## Metabolites in cultures of the high-light Prochlorococcus marinus strain MED4 (PCC 9511)

MED4, genetically identical to PCC 9511, is a high-light-adapted Prochlorococcus strain typical of the nutrient-poor ocean surface. Cultures were kept in continuous blue light in seawater-based medium with no additions and harvested cell pellets were analysed by untargeted liquid chromatography-mass spectrometry. Because the cultures were not axenic, co-cultured heterotrophic bacteria contribute some of the metabolites.

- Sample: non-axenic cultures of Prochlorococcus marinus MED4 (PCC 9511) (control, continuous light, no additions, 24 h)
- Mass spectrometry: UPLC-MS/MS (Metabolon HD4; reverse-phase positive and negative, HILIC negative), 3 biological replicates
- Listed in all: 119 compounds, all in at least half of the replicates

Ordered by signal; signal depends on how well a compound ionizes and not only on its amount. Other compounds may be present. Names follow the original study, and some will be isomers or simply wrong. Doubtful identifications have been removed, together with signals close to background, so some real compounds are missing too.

rank,name,seen in
1,Glutamic acid,3/3
2,Myristic acid,3/3
3,Palmitoleic acid,3/3
4,Sucrose,3/3
5,Leucine,3/3
6,Phenylalanine,3/3
7,Succinic acid,3/3
8,Isoleucine,3/3
9,Stearic acid,3/3
10,Glyceric acid,3/3
11,Carotene diol,3/3
12,Arginine,3/3
13,Aspartic acid,3/3
14,Lysine,3/3
15,Valine,3/3
16,Alanine,3/3
17,Methionine,3/3
18,Malic acid,3/3
19,Histidine,3/3
20,Serine,3/3
21,Xanthine,3/3
22,Glycerophosphoglycerol,3/3
23,Threonine,3/3
24,Galactosylglycerol (tentative),3/3
25,Proline,3/3
26,Citrulline,3/3
27,"2,3-Dihydroxyisovaleric acid",3/3
28,Glucose,3/3
29,2-Isopropylmalic acid,3/3
30,Tyrosine,3/3
31,Deoxyuridine,3/3
32,Phosphate,3/3
33,Citric acid,3/3
34,Thymidine,3/3
35,Uridine,3/3
36,Tryptophan,3/3
37,Spermidine,3/3
38,2-Oxoglutaric acid,3/3
39,Ornithine,3/3
40,Glycine,3/3
41,Inosine,3/3
42,Asparagine,3/3
43,Fructose,3/3
44,Uracil,3/3
45,PG 16:0_16:1 (tentative),3/3
46,Fumaric acid,3/3
47,Glycerol 3-phosphate,3/3
48,Pyroglutamic acid,3/3
49,AMP,3/3
50,Guanine,3/3
51,Sedoheptulose 7-phosphate,3/3
52,Methionine sulfoxide,3/3
53,Agmatine,3/3
54,Deoxycytidine,3/3
55,N-Acetylglucosamine or N-Acetylgalactosamine,3/3
56,Lactic acid,3/3
57,Adenine,3/3
58,Deoxyguanosine,3/3
59,dCMP,3/3
60,dAMP,3/3
61,Deoxyadenosine,3/3
62,dTMP,3/3
63,Guanosine,3/3
64,Glutathione disulfide,3/3
65,N-Acetylglutamic acid,3/3
66,Ketoleucine,3/3
67,Hypoxanthine,3/3
68,Diaminopimelic acid,3/3
69,Adenosine,3/3
70,Protoporphyrin IX,3/3
71,Nicotinic acid mononucleotide,3/3
72,Nicotinic acid,3/3
73,Digalactosylglycerol (tentative),3/3
74,Ribose,3/3
75,5'-Methylthioadenosine,3/3
76,3-Methyl-2-oxovaleric acid,3/3
77,MG 16:0,3/3
78,dGMP,3/3
79,3-Methyl-2-oxobutanoic acid,3/3
80,Dihydroxyacetone phosphate,3/3
81,dUMP,3/3
82,CMP,3/3
83,NMN,3/3
84,Thymine,3/3
85,LPG 16:0 (tentative),3/3
86,S-Adenosylmethionine,3/3
87,NAD+,3/3
88,N2-Acetylornithine,3/3
89,Glycerol,3/3
90,Cytosine,3/3
91,Pantothenic acid,3/3
92,beta-Carotene,3/3
93,GMP,3/3
94,5-Aminolevulinic acid,3/3
95,Argininosuccinic acid,3/3
96,Aconitic acid,3/3
97,3-Phosphoglyceric acid,2/3
98,IMP,3/3
99,Dihydroorotic acid,3/3
100,FAD,3/3
101,AICAR,3/3
102,Cytidine,3/3
103,4-Hydroxyphenylpyruvic acid,3/3
104,Carbamoylaspartic acid,3/3
105,Acetyl-CoA,3/3
106,Phenylpyruvic acid,3/3
107,Xanthosine,3/3
108,Phosphoenolpyruvic acid,3/3
109,S-Adenosylhomocysteine,3/3
110,Riboflavin,2/3
111,Pyridoxal 5'-phosphate,3/3
112,Pseudouridine,3/3
113,FMN,3/3
114,2-Hydroxyglutaric acid,3/3
115,Thiamine,3/3
116,alpha-Tocopherol,3/3
117,Heme,3/3
118,Xanthosine 5'-monophosphate,3/3
119,Quinolinic acid,2/3

Glutamate dominates, followed by myristic and palmitoleic acids, sucrose and the branched-chain amino acids leucine and isoleucine. Intermediates of branched-chain amino acid synthesis such as 2,3-dihydroxyisovaleric and 2-isopropylmalic acid are also well represented.